**Positive-mode metabolite changes in Mesotaenium endlicherianum after 3 h of UV-B**

Mesotaenium endlicherianum is a unicellular zygnematophyte alga and a close relative of land plants. Cells on solid medium were irradiated for 3 h with UV-B from lamps peaking at 311 nm. They were compared with cells kept in the same setup under visible light alone and sampled at the same time. Extracts of freeze-dried cells were normalized to dry weight.

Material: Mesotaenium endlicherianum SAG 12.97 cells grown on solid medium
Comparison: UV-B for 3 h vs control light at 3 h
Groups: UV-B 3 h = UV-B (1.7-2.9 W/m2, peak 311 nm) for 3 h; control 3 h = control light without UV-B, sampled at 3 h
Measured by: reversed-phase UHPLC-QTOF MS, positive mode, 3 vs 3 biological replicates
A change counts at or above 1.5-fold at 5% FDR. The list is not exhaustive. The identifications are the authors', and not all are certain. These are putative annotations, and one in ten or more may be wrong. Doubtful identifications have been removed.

Of 27 compounds compared, 10 were higher and 1 lower in “UV-B 3 h” than in “control 3 h”.

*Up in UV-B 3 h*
Glycerophosphocholine; 4.2-fold
Leucine; 3.7-fold
Guanosine; 2.5-fold
Valine; 2.5-fold
5'-Methylthioadenosine; 2.4-fold
Uracil; 2.4-fold
Proline; 2.1-fold
Tryptophan; 2-fold
Phenylalanine; 1.9-fold
UDP; 1.8-fold

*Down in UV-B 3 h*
S-Adenosylhomocysteine; 2-fold

Glycerophosphocholine rises 4.2-fold, followed by leucine, guanosine and valine. S-Adenosylhomocysteine decreased.